## Membrane lipids and free fatty acids in mouse embryonic fibroblasts given TOFA with erastin versus erastin alone (negative-mode lipidomics)

Mouse embryonic fibroblasts immortalized with SV40 large T antigen were treated for 8 h with the ferroptosis inducer erastin, either alone or together with TOFA. Erastin blocks the cystine/glutamate antiporter system xc−, depleting glutathione and allowing iron-dependent lipid peroxidation. TOFA inhibits acetyl-CoA carboxylase, the first committed step of fatty acid synthesis and the enzyme that AMPK switches off by phosphorylation. This comparison therefore isolates the effect of blocking fatty acid synthesis on the lipidome of cells undergoing ferroptotic stress.

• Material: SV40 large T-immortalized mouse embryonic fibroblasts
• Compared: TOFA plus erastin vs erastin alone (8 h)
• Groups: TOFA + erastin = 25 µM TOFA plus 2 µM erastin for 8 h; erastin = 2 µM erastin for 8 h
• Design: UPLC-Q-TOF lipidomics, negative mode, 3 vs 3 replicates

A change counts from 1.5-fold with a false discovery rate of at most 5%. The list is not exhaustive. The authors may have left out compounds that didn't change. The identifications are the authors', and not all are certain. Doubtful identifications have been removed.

Of 62 compounds tested, 13 were higher and 32 lower in “TOFA + erastin” than in “erastin”.

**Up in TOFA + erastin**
LPC 20:4: 3.7x, 3/3 agree; PI 18:0_22:6: 2.5x, 3/3 agree; PC 18:1_22:5: 2.4x, 3/3 agree; LPC 18:1: 2.3x, 3/3 agree; LPC 16:0: 2.2x, 3/3 agree; PI 18:1_22:6: 2.2x, 3/3 agree; PI 18:1_22:5: 2.2x, 3/3 agree; PI 18:0_22:5: 1.9x, 3/3 agree; PC 18:1_22:6: 1.9x, 3/3 agree; LPE 18:1: 1.8x, 3/3 agree; LPE 16:0: 1.8x, 3/3 agree; PC 16:0_22:5: 1.7x, 3/3 agree; LPE 18:0: 1.6x, 3/3 agree.

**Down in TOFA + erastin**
PE O-18:0_16:1: 3.4x, 3/3 agree; PC 14:0_16:0: 2.9x, 3/3 agree; Cer 18:1;O2/24:0: 2.7x, 3/3 agree; PE 34:2: 2.6x, 3/3 agree; FA 16:1: 2.6x, 3/3 agree; PI 16:0_20:5: 2.5x, 3/3 agree; Myristic acid: 2.5x, 3/3 agree; PG 18:1_20:4: 2.5x, 3/3 agree; Cer 18:1;O2/24:1: 2.4x, 3/3 agree; PC 16:0_16:0: 2.3x, 3/3 agree; PI 16:0_20:4: 2.3x, 3/3 agree; PG 16:0_18:1: 2x, 3/3 agree; HexCer 18:1;O2/24:1: 1.8x, 3/3 agree; FA 18:1: 1.8x, 3/3 agree; Cer 18:1;O2/14:0: 1.8x, 3/3 agree; PE 18:0_18:2: 1.7x, 3/3 agree; Cer 18:1;O2/16:0: 1.7x, 3/3 agree; PI 18:1_20:3: 1.7x, 3/3 agree; PE P-16:0_22:6: 1.7x, 3/3 agree; Palmitic acid: 1.7x, 3/3 agree; PE P-18:0_22:6: 1.7x, 3/3 agree.
PE 16:0_22:6: 1.6x, 3/3 agree; PE 18:0_18:1: 1.6x, 3/3 agree; Cer 18:2;O2/16:0: 1.6x, 3/3 agree; PE 18:0_22:3: 1.6x, 3/3 agree; PE P-18:1_22:6: 1.6x, 3/3 agree; PE P-18:1_22:4: 1.6x, 3/3 agree; FA 18:2: 1.6x, 3/3 agree; PI 18:2_20:4: 1.6x, 3/3 agree; PI 18:0_20:5: 1.5x, 3/3 agree; PE 34:1: 1.5x, 3/3 agree; PI 18:1_20:4: 1.5x, 3/3 agree.

With TOFA added, the free saturated and monounsaturated fatty acids (myristic, palmitic, FA 16:1, FA 18:1) are lower, as are fully saturated phosphatidylcholines such as PC 14:0_16:0 and PC 16:0_16:0 and several ceramides. In contrast, several lysophosphatidylcholines and lysophosphatidylethanolamines, and phosphatidylinositol and phosphatidylcholine species carrying 22:5 or 22:6 chains, are higher.